Candidate compatible solutes in Brevibacterium epidermidis TRM83610 across 0–15% NaCl

Brevibacterium epidermidis TRM83610, a halotolerant actinobacterium from a high-altitude saline lake, was grown for six days at 37 °C in fermentation media containing 0, 5, 10 or 15% NaCl. Freeze-dried cells were extracted, and a targeted LC-MS/MS panel measured candidate compatible solutes and their precursors. Compatible solutes are small organic molecules that bacteria accumulate to withstand osmotic stress without disturbing enzyme function.

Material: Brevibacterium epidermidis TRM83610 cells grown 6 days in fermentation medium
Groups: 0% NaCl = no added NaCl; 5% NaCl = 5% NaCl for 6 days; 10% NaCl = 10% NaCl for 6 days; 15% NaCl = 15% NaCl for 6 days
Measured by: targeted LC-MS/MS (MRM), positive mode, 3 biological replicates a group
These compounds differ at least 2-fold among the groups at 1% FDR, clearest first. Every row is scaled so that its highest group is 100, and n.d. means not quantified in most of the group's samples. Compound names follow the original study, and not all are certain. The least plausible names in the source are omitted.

| compound | 0% NaCl | 5% NaCl | 10% NaCl | 15% NaCl |
| --- | --- | --- | --- | --- |
| N6-Acetyllysine | 62 | 58 | 100 | <1 |
| Glutamine | 100 | 15 | 8 | 5 |
| Aspartic acid | 100 | 11 | 6 | 5 |
| Betaine | 100 | 17 | 11 | 9 |
| Glutamic acid | 100 | 13 | 10 | 10 |
| N-Acetylornithine | 100 | 41 | 34 | 25 |

Glutamine, aspartic acid, betaine and glutamic acid are all highest without salt and fall steeply once NaCl is added. N6-acetyllysine behaves differently: it is highest at 10% NaCl and nearly disappears at 15%. Ectoine, the strain's main compatible solute, is not measured in this panel.